## Leaf flavonoids of Ficus deltoidea var. trengganuensis versus var. deltoidea from Batu Pahat

Ficus deltoidea, used in Malaysia for conditions including diabetes, comprises seven varieties that are hard to separate by leaf shape. Leaves of var. trengganuensis and var. deltoidea growing at Batu Pahat were profiled by untargeted UHPLC-TOF mass spectrometry. The study uses differences in flavone glycosides to define chemotypes for quality control.

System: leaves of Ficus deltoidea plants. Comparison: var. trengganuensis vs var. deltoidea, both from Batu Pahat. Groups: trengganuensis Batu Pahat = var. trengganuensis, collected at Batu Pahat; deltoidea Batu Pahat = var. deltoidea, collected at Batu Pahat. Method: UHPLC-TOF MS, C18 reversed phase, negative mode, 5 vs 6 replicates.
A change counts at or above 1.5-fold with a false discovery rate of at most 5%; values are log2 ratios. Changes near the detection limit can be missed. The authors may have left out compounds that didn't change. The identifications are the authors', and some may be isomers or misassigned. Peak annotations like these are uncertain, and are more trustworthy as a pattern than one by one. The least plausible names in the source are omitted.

Of 12 compounds tested, 6 were higher and 4 lower in “trengganuensis Batu Pahat” than in “deltoidea Batu Pahat”.

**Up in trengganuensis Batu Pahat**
- 6-C-Arabinopyranosyl-8-C-xylopyranosylapigenin | +9.4, 5/5 agree, q=3e-07
- 6-C-Xylopyranosyl-8-C-arabinopyranosylapigenin | +8.1, 5/5 agree, q=4e-08
- Apigenin 6,8-di-C-arabinoside | +7.7, 5/5 agree, q=4e-08
- Vicenin III | +3.7, 5/5 agree, q=3e-06
- Isoschaftoside | +2.6, 5/5 agree, q=8e-05
- Schaftoside | +2.3, 4/5 agree, q=0.04

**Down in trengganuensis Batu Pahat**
- Rhoifolin | -6.0, 5/5 agree, q=4e-10
- Isovitexin 2''-O-rhamnoside | -5.6, 5/5 agree, q=4e-06
- Orientin 2''-O-rhamnoside | -4.3, 5/5 agree, q=3e-07
- Vitexin | -3.3, 5/5 agree, q=0.0002

Var. trengganuensis contains apigenin di-C-pentosides (bearing arabinose and/or xylose) at several hundredfold higher levels than var. deltoidea. Rhoifolin, vitexin and the rhamnosylated C-glycosides of isovitexin and orientin are lower.